**Root metabolites of two alfalfa (Medicago sativa) cultivars in the field in October: Zhaodong versus Blue Moon**

Roots of the fall-dormant, saline-alkali-tolerant cultivar Zhaodong and the non-fall-dormant, sensitive cultivar Blue Moon were sampled in October from the same saline-alkali field, with the soil at 5 °C. This is the period of autumn cold acclimation. Metabolites were measured by untargeted HILIC LC-MS in negative ion mode.

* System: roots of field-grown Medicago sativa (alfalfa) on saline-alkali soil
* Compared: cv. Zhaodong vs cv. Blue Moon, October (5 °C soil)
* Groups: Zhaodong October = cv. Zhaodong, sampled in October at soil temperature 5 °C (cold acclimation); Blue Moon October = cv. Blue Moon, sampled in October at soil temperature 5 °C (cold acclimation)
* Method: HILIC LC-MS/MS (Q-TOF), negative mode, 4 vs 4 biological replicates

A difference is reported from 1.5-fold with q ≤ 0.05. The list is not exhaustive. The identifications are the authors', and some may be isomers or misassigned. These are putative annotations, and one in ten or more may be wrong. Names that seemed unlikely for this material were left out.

Of 95 compounds compared, 17 were higher and 7 lower in “Zhaodong October” than in “Blue Moon October”.

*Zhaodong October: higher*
* 9-HODE — 3.9-fold, 4/4 agree
* Stachyose — 3.6-fold, 4/4 agree
* 9-HOTrE — 2.7-fold, 4/4 agree
* 12,13-DiHOME — 2.6-fold, 4/4 agree
* 13-HOTrE — 2.6-fold, 4/4 agree
* 9,10-DiHOME — 2.6-fold, 4/4 agree
* FA 18:2;O — 2.4-fold, 4/4 agree
* Malic acid — 2.1-fold, 4/4 agree
* Abscisic acid — 2.1-fold, 4/4 agree
* Formononetin — 2-fold, 4/4 agree
* LPE 16:0 — 1.9-fold, 4/4 agree
* Isoleucine — 1.8-fold, 4/4 agree
* Azelaic acid — 1.8-fold, 4/4 agree
* Glutamine — 1.7-fold, 4/4 agree
* Ononin — 1.6-fold, 4/4 agree
* Jasmonic acid — 1.6-fold, 4/4 agree
* Serine — 1.6-fold, 4/4 agree

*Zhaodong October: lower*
* Tyrosine — 2.2-fold, 4/4 agree
* Medicagenic acid + O-HexA, O-Pen-dHex-Pen — 2.1-fold, 4/4 agree
* DGMG 18:3 — 2-fold, 4/4 agree
* Liquiritigenin — 1.8-fold, 4/4 agree
* Pantothenic acid — 1.8-fold, 4/4 agree
* Cinnamic acid — 1.6-fold, 4/4 agree
* Medicagenic acid malonylhexoside — 1.6-fold, 4/4 agree

In October, Zhaodong roots hold more oxidized C18 fatty acids (9-HODE, HOTrEs, DiHOMEs), abscisic acid, jasmonic acid and stachyose than Blue Moon roots. Both cultivars had high levels of these oxylipins in September. The contrast therefore largely reflects a steeper drop in Blue Moon between September and October, rather than a rise in Zhaodong.